== Asp-Asp ==

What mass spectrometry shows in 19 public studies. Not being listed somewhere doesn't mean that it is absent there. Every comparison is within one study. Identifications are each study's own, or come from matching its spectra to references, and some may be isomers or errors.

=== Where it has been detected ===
- leaf (Amaranthus caudatus) — 1 study
- leaf (Amaranthus cruentus) — 1 study
- leaf (Amaranthus hypochondriacus) — 1 study
- inflorescence (Cannabis sativa) — 1 study
- antler tip mesenchyme (Cervus nippon) — 1 study
- hindgut (Cyprinus carpio) — 1 study
- hindgut (Cyprinus carpio with Aeromonas hydrophila) — 1 study
- HCT116 cells (Homo sapiens) — 1 study
- stomach (Homo sapiens) — 1 study
- semen (Homo sapiens) — 1 study
- feces (Mus musculus) — 1 study
- blood serum (Mus musculus) — 1 study
- colon (Mus musculus) — 1 study
- MSIE cells (Mus musculus) — 1 study
- cecal contents (Mus musculus) — 1 study
- gastrocnemius muscle (Mus musculus) — 1 study
- blood plasma (Mus musculus) — 1 study
- intestinal contents (Mus musculus) — 1 study
- intestinal contents (Mus musculus with Escherichia coli) — 1 study
- liver (Mus musculus) — 1 study
- brain (Mus musculus) — 1 study
- colon (Rattus norvegicus) — 1 study
- INS-1 cells (Rattus norvegicus) — 1 study
- sausage (Sus scrofa) — 1 study

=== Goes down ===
- DSS-induced colitis vs healthy control [colon tissue of male C57BL/6 mice]: 2.3-fold (n=6)